Title: Asn-Lys

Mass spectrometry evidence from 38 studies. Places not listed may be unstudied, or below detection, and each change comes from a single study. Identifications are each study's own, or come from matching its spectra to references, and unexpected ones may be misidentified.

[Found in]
feces (Homo sapiens) | 3 studies
feces (Mus musculus) | 3 studies
colon contents (Mus musculus) | 2 studies
intestinal contents (Acrossocheilus fasciatus) | 1 study
whole body (Anopheles coluzzii with Plasmodium falciparum) | 1 study
midgut (Bombyx mori) | 1 study
jejunal contents (Bos taurus) | 1 study
hindgut (Cyprinus carpio) | 1 study
hindgut (Cyprinus carpio with Aeromonas hydrophila) | 1 study
intestinal contents (Cyprinus carpio) | 1 study
larva (Danio rerio) | 1 study
cecal contents (Gallus gallus) | 1 study
jejunal contents (Gallus gallus) | 1 study
liver (Gallus gallus) | 1 study
stomach (Homo sapiens) | 1 study
AGS cells (Homo sapiens) | 1 study
A549 cells (Homo sapiens) | 1 study
A549 cells (Homo sapiens with Alphainfluenzavirus influenzae) | 1 study
semen (Homo sapiens) | 1 study
cultured cells (Komagataella phaffii) | 1 study
intestinal contents (Larimichthys crocea) | 1 study
cecal contents (Mus musculus) | 1 study
liver (Mus musculus) | 1 study
colon (Mus musculus) | 1 study
intestine (Mus musculus) | 1 study
gut contents (Mus musculus) | 1 study
intestinal contents (Mus musculus) | 1 study
intestinal contents (Mus musculus with Escherichia coli) | 1 study
cecal contents (Rattus norvegicus) | 1 study
colon (Rattus norvegicus) | 1 study
cultured cells (Saccharomyces cerevisiae) | 1 study
intestine (Seriola dumerili) | 1 study
intestinal contents (Siniperca chuatsi) | 1 study

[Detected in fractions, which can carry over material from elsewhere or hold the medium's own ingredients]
cultured cells, culture medium (Enterococcus faecium) | 1 study
cultured cells, culture medium (Lacticaseibacillus rhamnosus) | 1 study
cultured cells, culture medium (Limosilactobacillus fermentum) | 1 study
cultured cells, culture medium (Streptomyces sp. HU2014) | 1 study

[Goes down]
influenza A H1N1 (WSN) infection vs mock [human A549 lung adenocarcinoma cells]: 1.9x (n=6)
chronic restraint stress vs no stress [caecal contents of male rats]: 1.7x (n=6)